**Metabolites in stool of healthy Chinese adults (negative-ion LC-MS)**

Stool samples from healthy adults with normal kidney function, recruited as controls for a study of anemia in chronic renal failure, were extracted with methanol and profiled by untargeted reversed-phase LC-MS in negative ion mode. Feces contain a mix of diet residues, host secretions such as bile acids, and products of gut bacterial metabolism.

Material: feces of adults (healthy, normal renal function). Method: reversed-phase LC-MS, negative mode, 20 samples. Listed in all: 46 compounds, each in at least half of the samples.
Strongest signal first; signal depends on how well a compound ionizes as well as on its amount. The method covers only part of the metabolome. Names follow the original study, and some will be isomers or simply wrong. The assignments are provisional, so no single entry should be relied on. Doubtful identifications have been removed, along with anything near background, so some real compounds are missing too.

rank	name
1	Chenodeoxycholic acid
2	Hypoxanthine
3	Tyrosine
4	Mannose
5	Malic acid
6	Pyroglutamic acid
7	Tryptophan
8	Aspartic acid
9	Glucuronic acid
10	2-Oxobutanoic acid
11	N-Acetylglucosamine
12	Ribose
13	N-Acetylmuramic acid
14	Citrulline
15	Serine
16	Nicotinic acid
17	Hippuric acid
18	Thymidine
19	Ketoleucine
20	Methionine sulfoxide
21	Quinic acid
22	9,10-DiHOME
23	4-Hydroxyphenylacetic acid
24	Uric acid
25	Deoxyuridine
26	Xylose
27	Gluconic acid
28	Citric acid
29	Dihydrocaffeic acid
30	Pseudouridine
31	Inosine
32	Glyceric acid
33	Ferulic acid
34	Protocatechuic acid
35	Dihydrouracil
36	Diaminopimelic acid
37	Asparagine
38	Kynurenic acid
39	Arabitol
40	Guanosine
41	3,4-Dihydroxyphenylacetic acid
42	Caffeic acid
43	Phenylacetylglutamine
44	Anthranilic acid
45	Epicatechin
46	Phenylacetylglycine

Chenodeoxycholic acid, a primary bile acid that reaches the colon with bile, gives the strongest signal, followed by hypoxanthine, tyrosine and simple sugars. Bacterial cell-wall components (N-acetylmuramic acid, diaminopimelic acid, N-acetylglucosamine) and plant-derived phenolics such as ferulic, caffeic and quinic acids are also detected, reflecting the microbial and dietary content of stool. Signal intensity in untargeted LC-MS depends strongly on how well each compound ionizes, so ranks are not amounts.